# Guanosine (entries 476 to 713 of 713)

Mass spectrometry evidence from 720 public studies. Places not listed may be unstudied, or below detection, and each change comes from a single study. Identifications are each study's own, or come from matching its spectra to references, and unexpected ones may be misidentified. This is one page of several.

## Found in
grain (Triticum aestivum) | 1 study
bloodstream form (Trypanosoma brucei) | 1 study
bark (Ulmus parvifolia) | 1 study
seed (Ulmus parvifolia) | 1 study
cultured cells (Vibrio harveyi) | 1 study
seed (Vicia faba) | 1 study
cane (Vitis vinifera) | 1 study
cultured cells (Yarrowia lipolytica) | 1 study
leaf (Zea mays) | 1 study
rhizosphere soil (microbial community) | 1 study
salt marsh sediment (microbial community) | 1 study
pasture forage (microbial community) | 1 study
compost (microbial community) | 1 study
forest soil (microbial community) | 1 study
aerobic granular sludge (microbial community) | 1 study
soil (microbial community with Glycine max) | 1 study
enrichment culture (microbial community) | 1 study
rhizosphere soil (microbial community with Solanum lycopersicum) | 1 study
rhizosphere soil (microbial community with Solanum lycopersicum with Ralstonia solanacearum) | 1 study
rhizosphere soil (microbial community with Zea mays) | 1 study
anaerobic microcosm (microbial community) | 1 study
plastisphere (microbial community) | 1 study
rhizosphere soil (microbial community with Carthamus tinctorius) | 1 study
agricultural soil (microbial community) | 1 study
compost (microbial community with Agaricus bisporus) | 1 study
fermented soybean (microbial community with Glycine max) | 1 study
fermented vegetable (microbial community with Brassica napus with Allium chrysanthum) | 1 study
supragingival dental plaque (microbial community with Homo sapiens) | 1 study
stinky tofu brine (microbial community with Glycine max) | 1 study
lake water (microbial community) | 1 study
hindgut (microbial community with Bombus terrestris) | 1 study
seawater (microbial community) | 1 study
rhizosphere soil (microbial community with Arachis hypogaea) | 1 study
rhizosphere soil (microbial community with Glycine max) | 1 study

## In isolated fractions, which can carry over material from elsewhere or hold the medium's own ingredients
cultured cells, culture medium (Akkermansia muciniphila) | 1 study
root exudate, root exudates (Arabidopsis thaliana) | 1 study
cell suspension culture, soluble fraction (Arabidopsis thaliana) | 1 study
leaf surface, surface wash (Arabidopsis thaliana) | 1 study
cultured cells, culture medium (Aspergillus fumigatus) | 1 study
cultured cells, extracellular vesicles (Bacillus subtilis) | 1 study
cultured cells, culture medium (Bacillus subtilis) | 1 study
root apoplastic fluid, culture medium (Brassica rapa with Pseudomonas sp.) | 1 study
root exudates (Brassica rapa) | 1 study
duodenum, mucus (Camelus bactrianus) | 1 study
jejunum, mucus (Camelus bactrianus) | 1 study
ileum, mucus (Camelus bactrianus) | 1 study
culture medium (Enterobacter ludwigii) | 1 study
cultured cells, culture medium (Enterococcus faecalis) | 1 study
cultured cells, culture medium (Enterococcus faecium) | 1 study
cultured cells, culture medium (Escherichia coli) | 1 study
root, root exudate (Gardenia jasminoides) | 1 study
root, root exudates (Glycine max) | 1 study
seawater, dissolved metabolites (Gorgonia ventalina) | 1 study
root exudate (Haloxylon ammodendron) | 1 study
PANC-1 cells, culture medium (Homo sapiens) | 1 study
Ect1/E6E7 cells, culture medium (Homo sapiens) | 1 study
Ect1/E6E7 cells, culture medium (Homo sapiens with Gardnerella vaginalis) | 1 study
Ect1/E6E7 cells, culture medium (Homo sapiens with Lactobacillus crispatus) | 1 study
End1/E6E7 cells, culture medium (Homo sapiens with Gardnerella vaginalis) | 1 study
VK2/E6E7 cells, culture medium (Homo sapiens) | 1 study
VK2/E6E7 cells, culture medium (Homo sapiens with Gardnerella vaginalis) | 1 study
VK2/E6E7 cells, culture medium (Homo sapiens with Lactobacillus crispatus) | 1 study
gastric cancer organoids, culture medium (Homo sapiens) | 1 study
HCE-T cells, culture medium (Homo sapiens) | 1 study
cultured cells, culture medium (Lacticaseibacillus rhamnosus) | 1 study
cultured cells, culture medium (Micromonas pusilla) | 1 study
proximal colon, mucus (Mus musculus) | 1 study
mid colon, mucus (Mus musculus) | 1 study
MSIE cells, culture medium (Mus musculus) | 1 study
root, root exudates (Musa acuminata) | 1 study
root exudate (Oryza sativa) | 1 study
seawater, dissolved metabolites (Plexaura homomalla) | 1 study
seawater, dissolved metabolites (Porites astreoides) | 1 study
cultured cells, culture medium (Prochlorococcus marinus) | 1 study
cultured cells, culture medium (Pseudarthrobacter oxydans) | 1 study
seawater, dissolved metabolites (Pseudodiploria strigosa) | 1 study
seawater, dissolved metabolites (Ramicrusta textilis) | 1 study
cultured cells, culture medium (Rhizopus microsporus) | 1 study
cultured cells, culture medium (Saccharomyces cerevisiae) | 1 study
seawater, dissolved metabolites (Siderastrea siderea) | 1 study
cultured cells, culture medium (Staphylococcus saprophyticus) | 1 study
cultured cells, culture medium (Streptomyces sp. HU2014) | 1 study
cultured cells, culture medium (Thalassiosira pseudonana) | 1 study
cultured cells, culture medium (Thalassiosira pseudonana with Stenotrophomonas sp. SKA14) | 1 study
seawater, dissolved fraction (microbial community) | 1 study
coral reef seawater, dissolved fraction (microbial community) | 1 study
seawater, dissolved organic matter (microbial community with Pleuromamma xiphias) | 1 study
seawater, dissolved metabolites (microbial community) | 1 study
hydrothermal vent fluid, dissolved organic matter (microbial community) | 1 study
biological soil crust, soil water (microbial community) | 1 study
coral reef seawater, dissolved organic matter (microbial community) | 1 study

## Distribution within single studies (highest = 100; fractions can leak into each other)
Capsicum annuum: fruit stalk 100, calyx 73, placenta 44, seed 35, down to pericarp 15
Homo sapiens: blood plasma 100, blood 33, red blood cells 12

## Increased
10 mM lactic acid vs control medium (12 days), in human T cells expanded in culture from peripheral blood mononuclear cells after anti-CD3/CD28 activation: 1.6× (n=4)
stationary phase vs exponential phase, axenic amastigotes, in axenic amastigotes of Leishmania lainsoni EGFP clone: 2.4× (n=4)
potassium antimonyl tartrate (48 h) vs untreated exponential phase, axenic amastigotes, in axenic amastigotes of Leishmania lainsoni EGFP clone: 1.5× (n=4)
lethal-dose etomidate vs control, in brain tissue (cerebellum and olfactory bulbs removed) of mice: 1.7× (n=5)
tumour vs adjacent normal tissue, patients over 65, in breast tissue from women with hormone receptor-positive invasive breast cancer: 1.8× (n=9)
200 µM resveratrol (4 h) vs untreated, in myotubes differentiated in culture from mouse C2C12 myoblasts: 3.6× (n=3)
antimycin A plus 2-deoxy-D-glucose (24 h, normoxia) vs serum-free vehicle, in human ciPTEC-14.4 conditionally immortalized proximal tubule epithelial cells: 1.9× (n=3)
Faecalibacterium prausnitzii plus Peptostreptococcus stomatis vs no bacterial intervention, in colorectal tumours of AOM/DSS-treated female C57BL/6J mice: 1.5× (n=3)
ssrA (tmRNA) deletion vs wild type, in Aeromonas veronii C4 cells: 2.2× (n=6)
saline-alkali stress (pH 8.5, 0.5% NaCl) vs normal medium, in colonies of Bacillus siamensis BT-9-1 grown on YM agar: 1.7× (n=3)
Scytosiphon lomentaria polysaccharides vs untreated, in Vibrio harveyi cells: 3.5× (n=6)
ASN2 deletion vs wild type, in Candida glabrata cells cultured in DMEM for 3 h: 23× (n=6)
phosphorus stress vs nutrient replete, in cultured cells of the coccolithophore Gephyrocapsa oceanica RCC1303: 2.6× (n=3)
human serum vs RPMI medium, in Staphylococcus aureus strain BPH2947 cells: 2.1× (n=6)
human serum vs RPMI medium, in Staphylococcus aureus strain BPH2986 cells: 2.2× (n=6)
pooled human serum vs RPMI medium (2 h), in cells of the clinical Escherichia coli isolate MS14387: 2× (n=6)
spxB mutant vs wild type, in Streptococcus pneumoniae D39 cells grown in chemically defined medium: 1.9× (n=6)
succinate vs glucose as carbon source, in Escherichia coli K-12 cells grown in shake flasks: 1.5× (n=3)
42 °C vs 37 °C, both on glucose, in Escherichia coli K-12 cells grown in shake flasks: 4× (n=3)
stationary phase (1 d) vs exponential phase, on glucose, in Escherichia coli K-12 cells grown in shake flasks: 6.9× (n=3)
stationary phase (3 d) vs exponential phase, on glucose, in Escherichia coli K-12 cells grown in shake flasks: 130× (n=3)
fluconazole-resistant vs fluconazole-sensitive strain, both untreated, in Trichosporon asahii yeast cells cultured in YPD medium: 7.1× (n=6)
UV-B for 0.5 h vs control light at 0.5 h, in Mesotaenium endlicherianum SAG 12.97 cells grown on solid medium: 2.3× (n=3)
UV-B for 1 h vs control light at 1 h, in Mesotaenium endlicherianum SAG 12.97 cells grown on solid medium: 2.4× (n=3)
UV-B for 2 h vs control light at 2 h, in Mesotaenium endlicherianum SAG 12.97 cells grown on solid medium: 2.6× (n=3)
UV-B for 3 h vs control light at 3 h, in Mesotaenium endlicherianum SAG 12.97 cells grown on solid medium: 2.3× (n=3); this study has 3 more such comparisons
live G. vaginalis (24 h) vs untreated, in culture supernatant of human Ect1/E6E7 ectocervical epithelial cells: 8.7× (n=3)
50 vs 30 days after pollination, in embryos of developing Juglans mandshurica fruit: 2× (n=3)
maternal AgTL2 knockdown vs dsGFP control, embryos at 36-38 h after laying, in embryos laid by blood-fed Anopheles gambiae females: 2.6× (n=3)
0.2 µM DZNep (4 days) vs DMSO, in human erythroblasts differentiated in culture from cord blood CD34+ cells: 3.1× (n=3)
after weaning vs before weaning, in rectal feces of Hu sheep lambs: 5.2× (n=13)
podophyllotoxin vs control, in colonic feces of Sprague-Dawley rats: 3× (n=7)
azithromycin exposure vs no antibiotic, in feces of male C57BL/6J mice: 19× (n=10)
cefaclor exposure vs no antibiotic, in feces of male C57BL/6J mice: 2.6× (n=10)
Hypsizygus marmoreus vs none, both on a high-fat diet, in feces of mice: 1.8× (n=5)
antibiotic treatment vs untreated, in feces of female C57BL/6J mice: 24× (n=8)
ERRα knockout vs wild type, in hearts of 15-week-old male FVB mice: 1.5× (n=8)
ErbB2 knock-in plus ERRα knockout vs wild type, in hearts of 15-week-old male FVB mice: 1.6× (n=8)
48 h re-watering vs 96 h PEG-6000 osmotic stress, in leaves of Zea mays B73 seedlings: 1.6× (n=3)
P. syringae DC3000 vs mock (72 h), wild type Col-0, in leaves of 5-week-old Arabidopsis thaliana plants (Col-0 background): 2× (n=4)
P. syringae DC3000 vs mock (72 h), med16 mutant, in leaves of 5-week-old Arabidopsis thaliana plants (Col-0 background): 3× (n=4)
P. syringae DC3000 vs mock (72 h), med18 mutant, in leaves of 5-week-old Arabidopsis thaliana plants (Col-0 background): 1.6× (n=4)
P. syringae DC3000 vs mock (72 h), med25 mutant, in leaves of 5-week-old Arabidopsis thaliana plants (Col-0 background): 1.7× (n=4); this study has 3 more such comparisons
Ralstonia solanacearum inoculated vs uninoculated, both at 25 °C, in rhizosphere soil of tomato (Solanum lycopersicum) plants: 2× (n=6)
Ralstonia solanacearum inoculated vs uninoculated, both at 35 °C, in rhizosphere soil of tomato (Solanum lycopersicum) plants: 3.3× (n=6)
35 °C vs 25 °C, both inoculated with Ralstonia solanacearum, in rhizosphere soil of tomato (Solanum lycopersicum) plants: 2.1× (n=6)
chemical plus bio-organic fertilizer vs chemical fertilizer alone, in roots of Nicotiana tabacum plants grown in rhizoboxes: 3.7× (n=3)
chemical plus organic fertilizer vs chemical fertilizer alone, in roots of Nicotiana tabacum plants grown in rhizoboxes: 3.2× (n=3)
high-protein low-oil substitution line vs Suinong14, in roots of Glycine max plants at 85 days: 2.1× (n=6)
PpPEPC1b overexpression vs wild type, both under low phosphate, in root exudates of hydroponically grown Oryza sativa Zhonghua 11 plants: 2.3× (n=3)
summer heat stress vs normal period, heifers, in rumen fluid of Holstein heifers: 2.7× (n=6)
Gorgonia ventalina exudates vs seawater incubated without organisms, in dissolved metabolites solid-phase extracted from 0.2 µm-filtered Caribbean seawater after 8 h incubation in tanks: 4.2× (n=3)
14 vs 10 days after flowering, cultivar Nongken 58, in developing grains of field-grown Oryza sativa: 1.8× (n=4)
live G. vaginalis vs untreated, in culture supernatant of human THP-1 monocytic cells: 16× (n=3)
live G. vaginalis (24 h) vs untreated, in culture supernatant of human VK2/E6E7 vaginal epithelial cells: 6.3× (n=3)

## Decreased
balloon-injury atherosclerosis vs sham operation, in abdominal aorta of New Zealand white rabbits: 1.8× (n=6)
18-month-old vs 2-month-old, in knee articular cartilage of wild-type male mice: 2.6× (n=6)
Nitroproston vs saline vehicle, 2 min after i.v. injection, in blood plasma of Chinchilla rabbits: 8.9× (n=6)
Nitroproston vs saline vehicle, 8 min after i.v. injection, in blood plasma of Chinchilla rabbits: 12× (n=6)
Nitroproston vs saline vehicle, 18 min after i.v. injection, in blood plasma of Chinchilla rabbits: 8.6× (n=6)
Nitroproston vs saline vehicle, 24 min after i.v. injection, in blood plasma of Chinchilla rabbits: 6.8× (n=6)
Nitroproston vs saline vehicle, 60 min after i.v. injection, in blood plasma of Chinchilla rabbits: 17× (n=6)
Coxsackievirus A6 infection (5 dpi) vs uninfected, in brain of ICR mice: 2.3× (n=6)
middle cerebral artery occlusion stroke vs sham surgery, in brain of rats: 5.9× (n=6)
pvdA deletion vs wild type, both grown with 2.0 mg/L cadmium, in cells of Pseudomonas umsongensis strain CR14: 1.5× (n=6)
1 mM L-asparagine vs unsupplemented, both ASN2 deletion, in Candida glabrata cells cultured in DMEM for 3 h: 18× (n=6)
15 ppt vs 1 ppt salinity, both with 100 µg/L norfloxacin, in cells of the halotolerant microalga Chlorella sp. AMC-2 grown in synthetic aquaculture wastewater with 100 µg/L norfloxacin: 4.6× (n=3)
Sphingomonas paucimobilis-conditioned vs uninoculated LB medium, in LB broth culture supernatant for Sphingomonas paucimobilis: 42× (n=3)
pooled human serum vs RPMI 1640 medium, in cells of Streptococcus pyogenes strain PS006 (M28): 2.6× (n=6)
pooled human serum vs RPMI 1640 medium, in cells of Streptococcus pyogenes strain PS003 (M77): 2.1× (n=6)
manganese stress vs untreated, in Streptococcus pneumoniae D39 cells grown in chemically defined medium: 2.3× (n=6)
tylosin-selected macrolide-resistant strain vs sensitive parent strain, in Streptococcus suis ATCC 700794 cells grown in Todd-Hewitt broth to exponential phase: 2.7× (n=6)
adapted citZ mutant vs initial transformant, both carrying pD4-19, in Staphylococcus aureus RN4220 cells grown 5 h in basic medium: 1.6× (n=3)
live P. distasonis culture vs heat-killed inoculum (24 h in BHI), in BHI culture supernatant of Parabacteroides distasonis NSP007: 2.7× (n=3)
E. coli-conditioned vs fresh DMEM/F12 medium, in DMEM/F12 culture medium: 5.2× (n=5)
Enterobacter ludwigii culture supernatant vs uninoculated medium, in low-molecular-weight (<3 kDa) fraction of bacterial culture medium (BHI broth): 6.3× (n=3)
definitive endoderm vs pluripotent stem cells, wild type, in definitive endoderm cells differentiated from human pluripotent stem cells vs human pluripotent stem cells: 6.3× (n=8)
70 vs 30 days after pollination, in embryos of developing Juglans mandshurica fruit: 3.1× (n=3)
90 vs 30 days after pollination, in embryos of developing Juglans mandshurica fruit: 13× (n=3)
DSS-induced colitis vs control, in feces of C57BL/6J mice: 5.8× (n=5)
high vs low responders to metformin, in feces of people taking metformin: 4.1× (n=23)
bacterial colonization vs germ-free, at 9 weeks, in feces of gnotobiotic C57BL/6J mice: 63× (n=4)
bacteria plus yeast colonization vs germ-free, at 9 weeks, in feces of gnotobiotic C57BL/6J mice: 48× (n=4)
bacteria plus yeasts vs yeasts alone, at 4 weeks, in feces of gnotobiotic C57BL/6J mice: 7.7× (n=3)
antibiotic cocktail (3 days) vs untreated, in faeces of 8-week-old male C57BL/6 mice: 6.3× (n=38)
wild vs captive red deer, in feces of Gansu red deer (Cervus elaphus kansuensis): 4.1× (n=6)
pulmonary tuberculosis with type 2 diabetes vs pulmonary tuberculosis alone, in feces of adults: 10× (n=13)
fermentation day 5 vs day 0, in Huang Suan fermented vegetable made from young rapeseed pods and Allium chrysanthum: 51× (n=3)
fermentation day 10 vs day 0, in Huang Suan fermented vegetable made from young rapeseed pods and Allium chrysanthum: 330× (n=3)
fermentation day 15 vs day 0, in Huang Suan fermented vegetable made from young rapeseed pods and Allium chrysanthum: 190× (n=3)
fermentation day 20 vs day 0, in Huang Suan fermented vegetable made from young rapeseed pods and Allium chrysanthum: 250× (n=3)
nicotinamide riboside (1 mM, 24 h) vs vehicle, both in WRN knockdown, in culture medium conditioned for 24 h by human primary fibroblasts: 1.6× (n=3)
fumin mutant vs iso31 control, in heads of mixed-sex adult Drosophila melanogaster on the iso31 background: 2.4× (n=5)
myocardial ischemia-reperfusion (infarct border zone) vs sham, in left ventricular myocardium of male C57BL/6J mice: 2.3× (n=8)
Vibrio parahaemolyticus challenge vs saline, both with control dsRNA, in hemolymph plasma of Pacific white shrimp (Litopenaeus vannamei): 1.6× (n=6)
chloroquine (20 µM, 36 h) vs untreated, in porcine immature Sertoli cells: 3× (n=4)
high-fat diet vs control diet, in intestinal contents of largemouth bass (Micropterus salmoides): 3.2× (n=6)
early supplementary milk replacer vs sow's milk only, in jejunal contents of 21-day-old Bamei suckling piglets: 1.9× (n=17)
unilateral ischemia-reperfusion vs sham surgery (day 10), in kidney of adult male C57BL/6 mice: 4.7× (n=4)
unilateral ureteral obstruction (14 days) vs sham, Insig1 flox/flox controls, in left kidneys of male C57BL/6J mice: 1.9× (n=5)
noon (12:00) vs night (2:00) sampling, in planktonic microbiome from Lake Taihu surface water collected on 0.7 µm glass-fibre filters: 2.6× (n=4)
noon (12:00) vs night (2:00) sampling, in phytoplankton from Lake Taihu surface water collected with a 20 µm net: 5.6× (n=4)
after vs before solid-state fermentation with Aspergillus cristatus, in Epimedium brevicornu leaf material for solid-state fermentation: 34× (n=3)
esca asymptomatic leaves vs healthy vines, in leaves of field-grown Vitis vinifera 'Malvasia Fina' vines: 1.6× (n=6)
esca scorched vs chlorotic leaves, in leaves of field-grown Vitis vinifera 'Malvasia Fina' vines: 1.6× (n=6)
P. syringae DC3000 vs mock (24 h), med18 mutant, in leaves of 5-week-old Arabidopsis thaliana plants (Col-0 background): 2× (n=4)
P. syringae DC3000 vs mock (24 h), cdk8 mutant, in leaves of 5-week-old Arabidopsis thaliana plants (Col-0 background): 1.8× (n=4)
high-fat diet vs control diet (17 weeks), Klb floxed mice, in liver of mice: 1.8× (n=6)
high altitude (4250 m) vs low altitude (2960 m) population, in liver of adult male wild toad-headed lizards (Phrynocephalus vlangalii): 1.8× (n=10)
mild to moderate hepatic steatosis vs healthy liver, in liver of 90-week-old Rhode Island Red hens: 1.9× (n=7)
Pgk1 knockout vs control, in mouse MPC-5 podocyte cells: 3.1× (n=3)
2 mM butyrate (2 days) vs untreated, in culture medium (<3 kDa fraction) of immortalized mouse small intestinal epithelial (MSIE) cells: 1.7× (n=4)
olfactory dysfunction vs normal olfaction, both with chronic rhinosinusitis, in nasal mucus from patients with chronic rhinosinusitis: 1.9× (n=19)
KMT9α siRNA knockdown vs control siRNA (72 h), in human PC-3M prostate cancer cells: 4.5× (n=6)
tobacco–safflower rotation at Longpan vs soybean–safflower rotation at Chenghai, in rhizosphere soil of flowering safflower (Carthamus tinctorius) in field plots in Yunnan: 2.5× (n=6)
salt stress vs untreated, in roots of soybean (Glycine max) plants: 2.8× (n=4)
flowering vs vegetative stage (root), in roots of Peucedanum praeruptorum plants: 3.6× (n=3)
lactating cows vs growing heifers, normal period, in rumen fluid of lactating Holstein cows vs rumen fluid of Holstein growing heifers: 3.3× (n=6)
10 vs 7 days after flowering, cultivar 9311, in developing grains of field-grown Oryza sativa: 1.7× (n=4)
28 vs 14 days after flowering, cultivar 9311, in developing grains of field-grown Oryza sativa: 5.2× (n=4)
28 vs 14 days after flowering, cultivar Nipponbare, in developing grains of field-grown Oryza sativa: 2.6× (n=4)
10 vs 7 days after flowering, cultivar Nongken 58, in developing grains of field-grown Oryza sativa: 2.5× (n=4); this study has 3 more such comparisons
cultivar Hopi Red Dye vs Golden Giant, in mature grains of Amaranthus cruentus: 1.5× (n=3)
gonadotropin-treated idiopathic hypogonadotropic hypogonadism vs healthy, in seminal plasma of men: 5.3× (n=13)
high-fat diet vs standard diet, wild type, in skeletal muscle of adult male C57BL/6J mice: 1.7× (n=5)
embryonic day 21 vs embryonic day 15, in skin of female Yulin black duck embryos: 3× (n=6)
embryonic day 27 vs embryonic day 21, in skin of female Yulin black duck embryos: 2.2× (n=6)
acute wound edge day 1 vs unwounded skin, in skin biopsies from the lower leg of older human adults: 1.8× (n=13)
acute wound edge day 7 vs unwounded skin, in skin biopsies from the lower leg of older human adults: 1.6× (n=13)
fruiting vs vegetative stage (stem), in stems of Peucedanum praeruptorum plants: 3× (n=3)
15 days vs 0 days of fermentation, in Changsha stinky tofu fermentation brine: 2.6× (n=6)
30 days vs 0 days of fermentation, in Changsha stinky tofu fermentation brine: 2× (n=6)
120 d storage at 12 °C vs at harvest, in taproots of greenhouse-grown sugarbeet (Beta vulgaris) plants: 1.6× (n=6)
storage at 12 °C vs 5 °C, both for 120 d, in taproots of greenhouse-grown sugarbeet (Beta vulgaris) plants: 1.6× (n=6)
150 vs 90 days after planting, in tubers of 'Tiegun' yam (Dioscorea polystachya): 2.2× (n=6)
180 vs 90 days after planting, in tubers of 'Tiegun' yam (Dioscorea polystachya): 2.8× (n=6)

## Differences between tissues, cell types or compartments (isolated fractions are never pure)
calyx vs pericarp, in Capsicum annuum: 4.9× higher (n=3)
glandular trichomes vs leaves, S. habrochaites LA1777, in Solanum habrochaites: 2.3× higher (n=3)
ileal vs duodenal Peyer's patches, in Camelus bactrianus mucus: 1.9× higher (n=6)
liver vs dorsal skin, both after ethanol alone, in Mus musculus: 3.4× lower (n=3)
placenta vs pericarp, in Capsicum annuum: 2.9× higher (n=3)
red blood cells vs plasma, in Homo sapiens: 7.3× lower (n=3)
red blood cell fraction vs plasma, in Homo sapiens: 7.9× lower (n=4)
renal medulla vs renal cortex, wild type, in Mus musculus: 2.7× higher (n=11)
seed vs pericarp, in Capsicum annuum: 2.4× higher (n=3)